Neochlorogenic acid

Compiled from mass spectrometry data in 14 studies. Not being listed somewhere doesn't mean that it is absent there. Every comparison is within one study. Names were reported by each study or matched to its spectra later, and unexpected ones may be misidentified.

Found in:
• leaf (Chimonobambusa quadrangularis)	1 study
• leaf (Nicotiana tabacum)	1 study
• root (Nicotiana tabacum)	1 study
• flower (Oldenlandia corymbosa)	1 study
• fruit (Oldenlandia corymbosa)	1 study
• leaf (Oldenlandia corymbosa)	1 study
• stem (Oldenlandia corymbosa)	1 study
• flower (Oldenlandia diffusa)	1 study
• fruit (Oldenlandia diffusa)	1 study
• leaf (Oldenlandia diffusa)	1 study
• stem (Oldenlandia diffusa)	1 study
• leaf (Peucedanum praeruptorum)	1 study
• flower (Peucedanum praeruptorum)	1 study
• root (Prunus mume with Prunus persica)	1 study
• root (Prunus mume)	1 study
• stem (Prunus mume)	1 study
• stem (Prunus mume with Prunus persica)	1 study
• berry (Ribes nigrum)	1 study
• leaf (Solanum tuberosum)	1 study
• stem (Vitex negundo)	1 study
• leaf (Vitex negundo)	1 study
• fermented vegetable (microbial community with Brassica napus with Allium chrysanthum)	1 study

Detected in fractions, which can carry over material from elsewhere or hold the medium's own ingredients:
• flower, culture medium (Dendrobium officinale)	1 study
• leaf, aqueous extract (Ilex paraguariensis)	1 study

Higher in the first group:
• destoned fruits (flesh and skin) of sweet cherry Prunus avium; Tuscan cv. Crognola vs commercial cv. Durone, 2016: 2.3x (n=6)
• destoned fruits (flesh and skin) of sweet cherry Prunus avium; Tuscan cv. Morellona vs commercial cv. Durone, 2016: 1.9x (n=6)
• root graft interface of Prunus mume 'Longyan' grafted plants; Prunus mume rootstock vs Prunus persica rootstock: 2.4x (n=6)

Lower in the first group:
• Huang Suan fermented vegetable made from young rapeseed pods and Allium chrysanthum; fermentation day 15 vs day 0: 1.6x (n=3)
• Huang Suan fermented vegetable made from young rapeseed pods and Allium chrysanthum; fermentation day 20 vs day 0: 1.7x (n=3)

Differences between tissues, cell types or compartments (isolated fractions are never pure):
• Vitex negundo; flower vs stem: 1300x lower (n=3)
• Vitex negundo; flower vs leaf: 150x lower (n=3)
• Oldenlandia corymbosa; fruit vs flower: 2.2x lower (n=6)
• Oldenlandia diffusa; fruit vs flower: 2.5x lower (n=6)
• Oldenlandia corymbosa; leaf vs root: 700x higher (n=6)
• Oldenlandia diffusa; leaf vs root: quantified only in O. diffusa leaf (n=6)
• Peucedanum praeruptorum; root vs leaf, vegetative stage: 1200x lower (n=3)
• Oldenlandia corymbosa; stem vs root: 110x higher (n=6)
• Oldenlandia diffusa; stem vs root: quantified only in O. diffusa stem (n=6)
• Vitex negundo; stem vs leaf: 6.2x higher (n=3)
• Peucedanum praeruptorum; stem vs leaf, vegetative stage: 31x lower (n=3)